GNE-617 treatment of human Lu-139 small cell lung cancer xenografts in niacin-restricted NOG mice: anionic metabolites

GNE-617 inhibits NAMPT, the enzyme that salvages nicotinamide to make NAD+. Feeding a niacin-free diet lowers blood nicotinic acid riboside, which tumours can otherwise use to make NAD+ independently of NAMPT. NOG mice bearing subcutaneous human Lu-139 small cell lung cancer xenografts were kept on a niacin-free diet, and some of them also received GNE-617 daily for the last 4 days. Tumour anionic metabolites were profiled by capillary electrophoresis–mass spectrometry.

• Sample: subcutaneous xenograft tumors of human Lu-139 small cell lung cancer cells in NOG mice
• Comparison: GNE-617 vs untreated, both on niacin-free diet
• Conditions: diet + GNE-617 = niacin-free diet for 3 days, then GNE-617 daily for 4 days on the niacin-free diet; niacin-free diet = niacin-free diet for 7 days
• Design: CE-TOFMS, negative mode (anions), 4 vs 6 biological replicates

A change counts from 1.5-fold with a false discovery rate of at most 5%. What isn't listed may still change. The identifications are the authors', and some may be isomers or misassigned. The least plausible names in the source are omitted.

Of 46 compounds compared, 11 were higher and 21 lower in “diet + GNE-617” than in “niacin-free diet”.

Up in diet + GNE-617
• Dihydroxyacetone phosphate  29x, 4/4 agree
• Glucose 1-phosphate  8.7x, 4/4 agree
• Isocitric acid  6.1x, 4/4 agree
• Fructose 6-phosphate  3.7x, 4/4 agree
• Citric acid  3.4x, 4/4 agree
• Glucose 6-phosphate  2.3x, 4/4 agree
• Phosphoenolpyruvic acid  2.3x, 3/3 agree
• N-Acetylglucosamine 6-phosphate  2.2x, 4/4 agree
• 2-Hydroxybutyric acid  2.1x, 4/4 agree
• Ribulose 5-phosphate  2.1x, 4/4 agree
• N-Acetylglucosamine 1-phosphate  2.1x, 4/4 agree

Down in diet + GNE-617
• UTP  110x, 4/4 agree
• UDP  52x, 4/4 agree
• ATP  38x, 4/4 agree
• CDP  25x, 4/4 agree
• ADP  17x, 4/4 agree
• GTP  16x, 4/4 agree
• GDP  6.6x, 4/4 agree
• Pantothenic acid  6.5x, 4/4 agree
• UMP  6.1x, 4/4 agree
• NADP+  6x, 2/2 agree
• NADPH  5.2x, 2/2 agree
• Glycerol 3-phosphate  5x, 4/4 agree
• Succinic acid  4.4x, 4/4 agree
• 2-Hydroxyglutaric acid  4x, 4/4 agree
• UDP-glucuronic acid  3.8x, 4/4 agree
• AMP  3.7x, 4/4 agree
• N-Acetylaspartic acid  3.6x, 4/4 agree
• CMP  3.4x, 4/4 agree
• Sedoheptulose 7-phosphate  2.3x, 4/4 agree
• FAD  1.8x, 3/3 agree
• Pyroglutamic acid  1.5x, 4/4 agree

Nucleoside di- and triphosphates, especially UTP, UDP and ATP, drop many-fold, and NADP+, NADPH and FAD also fall. Dihydroxyacetone phosphate, hexose phosphates and citric and isocitric acids accumulate. The build-up of triose and hexose phosphates is consistent with glycolysis stalling at the NAD+-requiring GAPDH step, and such severe nucleotide loss may partly reflect tumour cell death within tissue that also contains mouse stroma.